Title: HexCer 18:1;O2/24:1;OH

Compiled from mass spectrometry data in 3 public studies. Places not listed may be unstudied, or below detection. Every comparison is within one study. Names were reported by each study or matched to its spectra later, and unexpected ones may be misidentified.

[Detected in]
blood plasma (Homo sapiens): 2 studies
feces (Homo sapiens): 1 study

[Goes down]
transplant recipients at acute GVHD onset vs healthy sibling donors, in human EDTA blood plasma from adults in HLA-identical sibling stem cell transplant pairs: 1.8× (n=26)